Metabolites in mid-colon mucus of conventionally colonized mice (negative-ion LC-MS)

Mucus was scraped from the middle centimetre of the colon of mice carrying a normal specific-pathogen-free microbiota, with the luminal content removed beforehand. Extracts were analysed by untargeted reverse-phase LC-MS in negative ion mode, which mainly captures acidic metabolites. The work examines how the gut microbiota and its products set up differences between colon regions.

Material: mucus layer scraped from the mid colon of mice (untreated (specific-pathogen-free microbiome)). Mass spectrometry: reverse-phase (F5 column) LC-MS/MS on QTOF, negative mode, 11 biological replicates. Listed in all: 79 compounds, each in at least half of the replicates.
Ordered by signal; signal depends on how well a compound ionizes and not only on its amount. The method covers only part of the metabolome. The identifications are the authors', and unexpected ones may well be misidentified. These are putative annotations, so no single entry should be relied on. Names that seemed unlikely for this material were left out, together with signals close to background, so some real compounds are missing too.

Metabolite	Detected in
Arachidonic acid	11/11
Oleic acid	11/11
Hypoxanthine	11/11
Docosahexaenoic acid	11/11
Malic acid	11/11
Taurine	11/11
Linoleic acid	11/11
Stearic acid	11/11
Glucose 6-phosphate	11/11
Uric acid	11/11
Palmitic acid	11/11
Deoxycholic acid	11/11
N-Acetylneuraminic acid	11/11
Uracil	11/11
EPA	11/11
Glutamic acid	11/11
Sedoheptulose 7-phosphate	11/11
Aspartic acid	11/11
FA 22:4	11/11
Taurocholic acid	11/11
Pyroglutamic acid	11/11
Glucosamine 6-phosphate	11/11
Glycerophosphoric acid	11/11
Glutathione disulfide	11/11
Inosine	11/11
Tyrosine	11/11
3-(3-Hydroxyphenyl)propanoic acid	11/11
Xanthosine	11/11
AMP	11/11
FA 20:1	11/11
Succinic acid	11/11
Pantothenic acid	11/11
Leucine	11/11
alpha-Linolenic acid	11/11
Glutamine	11/11
FAD	11/11
Creatine	11/11
9-HODE	11/11
Histidine	11/11
Galactose	11/11
Isoleucine	11/11
Methionine	11/11
Tryptophan	11/11
Phenylalanine	11/11
Fumaric acid	11/11
Orotic acid	11/11
Nicotinic acid	11/11
N-Acetylmethionine	11/11
Pseudouridine	11/11
GMP	11/11
Heptadecanoic acid	11/11
Arachidic acid	11/11
FMN	11/11
Glutathione	11/11
Behenic acid	11/11
N-Acetylglutamic acid	11/11
UMP	11/11
Lignoceric acid	11/11
Riboflavin	11/11
Proline	11/11
Guanosine	11/11
Serine	11/11
Arginine	11/11
3-Hydroxyphenylacetic acid	11/11
gamma-Glu-Leu	11/11
Indole-3-carboxylic acid	11/11
Kynurenic acid	11/11
Ferulic acid	11/11
Citrulline	11/11
dCMP	11/11
Sucrose	11/11
Asparagine	11/11
N2,N2-Dimethylguanosine	11/11
Protocatechuic acid	11/11
Ile-Ile	11/11
Guanine	11/11
Lithocholic acid	11/11
dAMP	10/11
Phenylacetylglycine	11/11

Polyunsaturated and other long-chain fatty acids (arachidonic, oleic, docosahexaenoic, linoleic) rank highest, along with hypoxanthine, malic acid and taurine. Sugar phosphates such as glucose 6-phosphate and sedoheptulose 7-phosphate point to a cellular component, since scraped mucus carries epithelial cells.